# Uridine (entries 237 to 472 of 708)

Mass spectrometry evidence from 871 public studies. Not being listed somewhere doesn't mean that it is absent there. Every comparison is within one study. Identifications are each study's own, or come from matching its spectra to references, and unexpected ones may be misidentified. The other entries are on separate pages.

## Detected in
- erythroblasts (Homo sapiens): 1 study
- HONE-1 cells (Homo sapiens): 1 study
- HCCLM3 cells (Homo sapiens): 1 study
- myometrium (Homo sapiens): 1 study
- colorectal tumor (Homo sapiens): 1 study
- carotid atherosclerotic plaque (Homo sapiens): 1 study
- NCI-H2452 cells (Homo sapiens): 1 study
- bronchoalveolar lavage fluid (Homo sapiens with Mycoplasma pneumoniae): 1 study
- vaginal secretion (Homo sapiens): 1 study
- vagina (Homo sapiens): 1 study
- brain organoids (Homo sapiens): 1 study
- HCT116 cells (Homo sapiens): 1 study
- H1792 cells (Homo sapiens): 1 study
- bronchoalveolar lavage fluid (Homo sapiens): 1 study
- colostrum (Homo sapiens): 1 study
- HK-2 cells (Homo sapiens): 1 study
- U2OS cells (Homo sapiens): 1 study
- dried blood spot (Homo sapiens): 1 study
- diabetic foot ulcer (Homo sapiens with Staphylococcus aureus): 1 study
- AGS cells (Homo sapiens): 1 study
- colon (Homo sapiens): 1 study
- THLE-2 cells (Homo sapiens): 1 study
- left atrial appendage (Homo sapiens): 1 study
- skin fibroblasts (Homo sapiens): 1 study
- tear fluid (Homo sapiens): 1 study
- platelets (Homo sapiens): 1 study
- A549 cells (Homo sapiens with Alphainfluenzavirus influenzae): 1 study
- glioma cells (Homo sapiens): 1 study
- pluripotent stem cells (Homo sapiens): 1 study
- definitive endoderm (Homo sapiens): 1 study
- biliary organoids (Homo sapiens): 1 study
- Hep3B cells (Homo sapiens): 1 study
- podocytes (Homo sapiens): 1 study
- SH-SY5Y cells (Homo sapiens): 1 study
- AGS cells (Homo sapiens with Helicobacter pylori): 1 study
- corneal epithelial cells (Homo sapiens): 1 study
- corneal epithelial cells (Homo sapiens with Panax notoginseng): 1 study
- A2780/DDP cells (Homo sapiens): 1 study
- H1975 cells (Homo sapiens): 1 study
- bronchial epithelial lining fluid (Homo sapiens): 1 study
- Ramos cells (Homo sapiens): 1 study
- B cells (Homo sapiens with Human gammaherpesvirus 4): 1 study
- PC-3M cells (Homo sapiens): 1 study
- skin (Homo sapiens): 1 study
- HEK293T cells (Homo sapiens): 1 study
- patient-derived xenograft tumor (Homo sapiens with Mus musculus): 1 study
- breast tumor (Homo sapiens): 1 study
- meconium (Homo sapiens): 1 study
- leukocytes (Homo sapiens): 1 study
- cerebrospinal fluid (Homo sapiens with Trypanosoma brucei): 1 study
- blood plasma (Homo sapiens with Trypanosoma brucei): 1 study
- MIA PaCa-2 cells (Homo sapiens): 1 study
- oropharynx (Homo sapiens): 1 study
- uterine fluid (Homo sapiens): 1 study
- SCC13 cells (Homo sapiens): 1 study
- semen (Homo sapiens): 1 study
- MCF-7 cells (Homo sapiens): 1 study
- HSC-3 cells (Homo sapiens): 1 study
- ciPTEC-14.4 cells (Homo sapiens): 1 study
- NCI-H295R cells (Homo sapiens): 1 study
- activated T cells (Homo sapiens): 1 study
- milk (Homo sapiens): 1 study
- liver (Homo sapiens): 1 study
- glioblastoma xenograft (Homo sapiens with Mus musculus): 1 study
- nasal mucus (Homo sapiens): 1 study
- H9 embryonic stem cells (Homo sapiens): 1 study
- Jurkat cells (Homo sapiens): 1 study
- MOLT-16 cells (Homo sapiens): 1 study
- regulatory T cells (Homo sapiens): 1 study
- ascending aorta (Homo sapiens): 1 study
- colorectum (Homo sapiens): 1 study
- follicular fluid (Homo sapiens): 1 study
- THP-1 cells (Homo sapiens): 1 study
- pancreas (Homo sapiens): 1 study
- Panc 10.05 cells (Homo sapiens): 1 study
- ISE6 cells (Ixodes scapularis): 1 study
- ISE6 cells (Ixodes scapularis with Anaplasma phagocytophilum): 1 study
- ISE6 cells (Ixodes scapularis with Borrelia burgdorferi): 1 study
- ISE6 cells (Ixodes scapularis with Rickettsia buchneri): 1 study
- mycelium (Kitasatospora aureofaciens): 1 study
- shoot (Lavandula angustifolia): 1 study
- promastigotes (Leishmania lainsoni): 1 study
- axenic amastigotes (Leishmania lainsoni): 1 study
- bud (Lycium barbarum): 1 study
- forewing (Lycorma delicatula): 1 study
- anterior insular cortex (Macaca fascicularis): 1 study
- parietal cortex (Macaca fascicularis): 1 study
- primary visual cortex (Macaca fascicularis): 1 study
- colon (Macaca fascicularis): 1 study
- flower bud (Malus domestica): 1 study
- feces (Manis javanica with Manis pentadactyla): 1 study
- root (Medicago sativa): 1 study
- leaf (Medicago sativa): 1 study
- seed (Medicago truncatula): 1 study
- cultured cells (Mesotaenium endlicherianum): 1 study
- intestinal contents (Micropterus salmoides): 1 study
- acute myeloid leukemia cells (Mus musculus): 1 study
- glioblastoma (Mus musculus): 1 study
- chondrocytes (Mus musculus): 1 study
- duodenal contents (Mus musculus): 1 study
- jejunal contents (Mus musculus): 1 study
- ileal contents (Mus musculus): 1 study
- feces (Mus musculus with Romboutsia ilealis): 1 study
- enthesis interstitial fluid (Mus musculus): 1 study
- lung (Mus musculus with Aspergillus fumigatus): 1 study
- brown adipocytes (Mus musculus): 1 study
- sperm (Mus musculus): 1 study
- hematopoietic stem cells (Mus musculus): 1 study
- skin (Mus musculus): 1 study
- blood (Mus musculus): 1 study
- dorsal skin (Mus musculus): 1 study
- feces (Mus musculus with Chlamydia muridarum): 1 study
- B16 cells (Mus musculus): 1 study
- C2C12 cells (Mus musculus): 1 study
- oral squamous cell carcinoma (Mus musculus): 1 study
- femur (Mus musculus): 1 study
- heart left ventricle (Mus musculus): 1 study
- feces (Mus musculus with Rhizopus microsporus): 1 study
- hepatocellular carcinoma (Mus musculus): 1 study
- mammary tumor (Mus musculus): 1 study
- jejunum (Mus musculus): 1 study
- medial prefrontal cortex (Mus musculus): 1 study
- BV-2 cells (Mus musculus): 1 study
- frontal lobe (Mus musculus): 1 study
- feces (Mus musculus with Limosilactobacillus fermentum): 1 study
- 4T1 tumor (Mus musculus): 1 study
- KPC cells (Mus musculus): 1 study
- MSIE cells (Mus musculus): 1 study
- MC3T3-E1 cells (Mus musculus): 1 study
- intestine (Mus musculus): 1 study
- colorectal tumor (Mus musculus): 1 study
- subcutaneous adipose tissue (Mus musculus): 1 study
- colonic contents (Mus musculus): 1 study
- J2 macrophages (Mus musculus): 1 study
- J2 macrophages (Mus musculus with Cowpox virus): 1 study
- gut contents (Mus musculus): 1 study
- intestinal contents (Mus musculus with Escherichia coli): 1 study
- NIH-3T3 cells (Mus musculus): 1 study
- small intestinal content (Mus musculus): 1 study
- heart ventricle (Mus musculus): 1 study
- epididymal white adipose tissue (Mus musculus): 1 study
- visceral white adipose tissue (Mus musculus): 1 study
- CD8-positive T cells (Mus musculus): 1 study
- forebrain (Mus musculus with Toxoplasma gondii): 1 study
- embryonic stem cells (Mus musculus): 1 study
- prostate (Mus musculus): 1 study
- fetal serum (Mus musculus): 1 study
- entorhinal cortex (Mus musculus): 1 study
- primary visual cortex (Mus musculus): 1 study
- embryonic fibroblasts (Mus musculus): 1 study
- peritoneal macrophages (Mus musculus): 1 study
- renal cortex (Mus musculus): 1 study
- renal medulla (Mus musculus): 1 study
- striatum (Mus musculus): 1 study
- blood serum (Mus musculus with Babesia microti): 1 study
- articular cartilage (Mus musculus): 1 study
- bone marrow stromal cells (Mus musculus): 1 study
- bone marrow monocytes (Mus musculus): 1 study
- post-larva (Mytilus edulis): 1 study
- leaf (Nicotiana benthamiana): 1 study
- leaf (Nicotiana tabacum with Bacillus velezensis): 1 study
- leaf (Nicotiana tabacum with Enterobacter hormaechei): 1 study
- root (Nicotiana tabacum): 1 study
- cultured cells (Nostoc sp.): 1 study
- blood serum (Oreochromis niloticus): 1 study
- aortic valve (Oryctolagus cuniculus): 1 study
- longissimus dorsi muscle (Oryctolagus cuniculus): 1 study
- abdominal aorta (Oryctolagus cuniculus): 1 study
- developing grain (Oryza sativa): 1 study
- leaf (Oryza sativa): 1 study
- leaf sheath (Oryza sativa): 1 study
- leaf (Osmanthus fragrans): 1 study
- blood plasma (Ovis aries): 1 study
- colonic contents (Ovis aries): 1 study
- feces (Ovis aries): 1 study
- rumen contents (Ovis aries): 1 study
- milk (Ovis aries): 1 study
- feces (Panthera tigris altaica): 1 study
- rhizome (Paris fargesii): 1 study
- rhizome (Paris forrestii): 1 study
- rhizome (Paris polyphylla): 1 study
- rhizome (Paris polyphylla var. yunnanensis): 1 study
- cultured cells (Pasteurella multocida): 1 study
- mycelium (Penicillium italicum): 1 study
- root (Peucedanum praeruptorum): 1 study
- stem (Peucedanum praeruptorum): 1 study
- leaf (Peucedanum praeruptorum): 1 study
- flower (Peucedanum praeruptorum): 1 study
- fruit (Peucedanum praeruptorum): 1 study
- pod (Phaseolus vulgaris): 1 study
- leaf (Piper sarmentosum): 1 study
- flower (Piper sarmentosum): 1 study
- fruit (Piper sarmentosum): 1 study
- stem (Piper sarmentosum): 1 study
- leaf (Pisum sativum): 1 study
- hemolymph (Plagiodera versicolora): 1 study
- leaf (Plantago lanceolata): 1 study
- fruiting body (Pleurotus geesteranus): 1 study
- leaf (Populus deltoides): 1 study
- phloem (Populus deltoides): 1 study
- cultured cells (Prochlorococcus marinus): 1 study
- cultured cells (Proteus mirabilis): 1 study
- root (Prunus mume with Prunus persica): 1 study
- root (Prunus mume): 1 study
- stem (Prunus mume): 1 study
- stem (Prunus mume with Prunus persica): 1 study
- cultured cells (Prymnesium polylepis): 1 study
- cultured cells (Pseudomonas aeruginosa): 1 study
- brain (Rattus norvegicus): 1 study
- colon (Rattus norvegicus): 1 study
- kidney (Rattus norvegicus): 1 study
- myocardium (Rattus norvegicus): 1 study
- trigeminal nucleus caudalis (Rattus norvegicus): 1 study
- urine (Rattus norvegicus): 1 study
- left ventricle (Rattus norvegicus): 1 study
- INS-1 cells (Rattus norvegicus): 1 study
- hippocampus (Rattus norvegicus): 1 study
- CTX TNA2 cells (Rattus norvegicus): 1 study
- NRK-49F cells (Rattus norvegicus): 1 study
- berry (Ribes nigrum): 1 study
- thallus (Riccia beyrichiana): 1 study
- thallus (Riccia bifurca): 1 study
- thallus (Riccia gothica): 1 study
- thallus (Riccia subbifurca): 1 study
- bark (Salix integra): 1 study
- bark (Salix miyabeana): 1 study
- flower (Salix songarica): 1 study
- leaf (Salix songarica): 1 study
- bark (Salix × jiangsuensis): 1 study
- gill (Scapharca subcrenata): 1 study
- shoot (Secale cereale): 1 study
- intestine (Seriola dumerili): 1 study
- leaf (Solanum habrochaites): 1 study
- glandular trichome (Solanum habrochaites): 1 study
- leaf (Solanum lycopersicum): 1 study
- glandular trichome (Solanum lycopersicum): 1 study